Title: Polar metabolites in rosette leaves of outcrossing North American Arabidopsis lyrata grown in a growth chamber, day 0

Arabidopsis lyrata subsp. lyrata is a perennial relative of thale cress. Around the North American Great Lakes, some of its populations are naturally outcrossing and genetically diverse, while others have become self-fertilizing and carry little genetic variation. Single leaves were taken from plants of outcrossing populations at the start of a growth-chamber experiment. Polar metabolites were extracted and profiled by hydrophilic-interaction liquid chromatography coupled to Orbitrap mass spectrometry.

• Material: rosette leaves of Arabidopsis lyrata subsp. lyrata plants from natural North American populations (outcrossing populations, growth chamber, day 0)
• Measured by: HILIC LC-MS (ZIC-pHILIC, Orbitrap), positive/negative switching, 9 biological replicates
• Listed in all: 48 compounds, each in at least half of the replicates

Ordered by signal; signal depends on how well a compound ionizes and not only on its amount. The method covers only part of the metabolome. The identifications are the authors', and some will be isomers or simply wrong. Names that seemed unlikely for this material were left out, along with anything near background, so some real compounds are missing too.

Malic acid; Proline; Glutamine; Glutamic acid; Glycerophosphocholine; Fumaric acid; Threonine; Citric acid; Phosphocholine; Choline; Ascorbic acid; Valine; Sucrose; Succinic acid; Aspartic acid; Leucine; Arginine; Glucose; Serine; Citrulline; Phenylalanine; Pantothenic acid; Methionine; GABA; Histidine.
Alanine; Pyroglutamic acid; Adenosine; Fructose; Asparagine: detected in 7 of 9; Cytidine; Tryptophan; Lysine; Tyrosine; Dehydroascorbic acid; Nicotinic acid; Phosphate; Ornithine; Glycine; AMP: detected in 8 of 9; Orotic acid; Glucose 6-phosphate: detected in 6 of 9; Galacturonic acid; Guanine; S-Adenosylhomocysteine: detected in 6 of 9; Riboflavin: detected in 8 of 9; Pyridoxine: detected in 7 of 9; Inosine: detected in 6 of 9.

Malic acid leads the list, with proline, glutamine and glutamic acid close behind, reflecting nitrogen assimilation and osmotic adjustment; fumaric acid also ranks high, and these two acids serve as major carbon stores in Arabidopsis leaves. Signal intensity depends on how well each compound ionizes, so ranks across different compound classes are only approximate.